## Lipid species in whole young adult Caenorhabditis elegans, positive-ion lipidomics

Lipids were extracted from young adult nematodes with methyl-tert-butyl ether after quenching in cold methanol. They were then separated by reversed-phase UPLC and detected on a high-resolution time-of-flight mass spectrometer in positive ion mode. Identities were assigned from MS/MS spectra using in silico fragmentation together with lipid-class classifiers. Because C. elegans eats E. coli, bacterial fatty acids such as cyclopropane C17 and C19 chains enter its membrane lipids.

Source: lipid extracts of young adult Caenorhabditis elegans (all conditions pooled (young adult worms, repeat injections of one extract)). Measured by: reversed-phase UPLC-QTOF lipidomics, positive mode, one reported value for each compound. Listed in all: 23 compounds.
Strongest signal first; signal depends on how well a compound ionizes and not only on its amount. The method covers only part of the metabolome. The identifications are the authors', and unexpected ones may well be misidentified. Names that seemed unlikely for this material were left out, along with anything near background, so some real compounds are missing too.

1. PC 35:2
2. PC 16:0_18:2
3. PC 34:3
4. PC 33:2
5. PC 16:0_16:1
6. PC 33:1
7. TG 16:0_18:2_18:2
8. PC 32:2
9. PC 16:0_18:1
10. PE 18:1_18:1
11. TG 16:0_18:1_18:1
12. PI 34:3
13. PC 18:0_18:1
14. PE 17:1_18:1
15. PC 16:0_16:0
16. PE 16:0_17:1
17. PE 16:0_16:1
18. PE 16:0_18:1
19. PI 34:2
20. PS 18:0_18:1
21. PI 34:1
22. PS 18:1_18:1
23. PS 18:0_20:4

Phosphatidylcholines dominate the list, and odd-carbon species such as PC 35:2, PC 33:2 and PC 33:1 rank near the top. These odd-carbon species are consistent with cyclopropane fatty acids from the bacterial diet, which by mass resemble monounsaturated odd chains. Storage triacylglycerols with 16:0, 18:1 and 18:2 chains are also among the stronger signals, while phosphatidylinositol and phosphatidylserine species give weaker signals. The replicates are repeat injections of a single pooled extract.